Metabolites detected in human feces from patients with choledocholithiasis and cholangitis and from healthy controls, negative-ion LC-MS

Stool samples were collected from patients with common bile duct stones complicated by cholangitis (inflammation of the bile ducts) and from healthy people. Small molecules were extracted with methanol and water and analysed by reverse-phase liquid chromatography–mass spectrometry in negative ion mode. Feces contain compounds from the diet, from the host's bile and secretions, and from the gut bacteria that transform both. This list combines patients and controls, so it describes what can be found in stool rather than any difference between the groups.

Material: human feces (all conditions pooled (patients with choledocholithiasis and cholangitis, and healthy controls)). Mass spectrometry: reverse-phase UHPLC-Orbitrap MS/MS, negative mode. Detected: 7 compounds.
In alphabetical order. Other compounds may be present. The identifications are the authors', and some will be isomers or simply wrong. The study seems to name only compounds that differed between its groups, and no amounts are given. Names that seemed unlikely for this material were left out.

12alpha-Hydroxy-3-oxo-5beta-cholanoic acid
Enterodiol
Enterolactone
Histidine
Indolelactic acid
LPC 18:2
Orotic acid

Several names are typical products of gut bacteria: enterodiol and enterolactone are formed by microbes from plant lignans in the diet, and indolelactic acid comes from bacterial tryptophan metabolism. The oxo bile acid reflects bacterial modification of bile acids secreted by the liver.